**DG 40:5**

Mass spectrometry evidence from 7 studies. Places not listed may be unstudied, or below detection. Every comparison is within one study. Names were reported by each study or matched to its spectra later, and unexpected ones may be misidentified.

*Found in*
- heart left ventricle (Homo sapiens); 1 study
- neuroblastoma PDX-derived organoid cells (Homo sapiens); 1 study
- breast milk (Homo sapiens); 1 study
- blood plasma (Homo sapiens); 1 study
- gastrocnemius muscle (Mus musculus); 1 study

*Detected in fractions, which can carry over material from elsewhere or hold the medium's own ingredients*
- brain, synaptic junctions (Mus musculus); 1 study
- hepatocytes, lipid droplets (Mus musculus); 1 study